Serum metabolite changes in high-choline-fed ApoE-knockout mice given L. rhamnosus GG (positive-ion targeted LC-MS)

Atherosclerosis-prone male ApoE-deficient mice on a choline-rich diet were gavaged for four months with the probiotic Lacticaseibacillus rhamnosus GG or with saline. Gut bacteria metabolize dietary choline to trimethylamine, the precursor of the pro-atherogenic metabolite TMAO, and probiotics may shift this microbial metabolism.

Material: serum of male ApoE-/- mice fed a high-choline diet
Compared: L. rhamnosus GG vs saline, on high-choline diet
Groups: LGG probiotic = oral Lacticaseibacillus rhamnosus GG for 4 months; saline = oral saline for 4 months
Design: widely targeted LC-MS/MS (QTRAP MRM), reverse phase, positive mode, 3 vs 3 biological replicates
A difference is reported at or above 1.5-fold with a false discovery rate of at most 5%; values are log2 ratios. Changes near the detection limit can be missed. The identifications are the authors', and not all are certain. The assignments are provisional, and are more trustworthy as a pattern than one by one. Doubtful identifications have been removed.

Of 143 compounds compared, 1 was higher and none lower in “LGG probiotic” than in “saline”.

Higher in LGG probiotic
Phosphocholine	+2.3

Phosphocholine clearly differs and is higher with the probiotic. Mice given fluoromethylcholine nanoparticles without the probiotic show a similar rise, so the change is not specific to L. rhamnosus GG.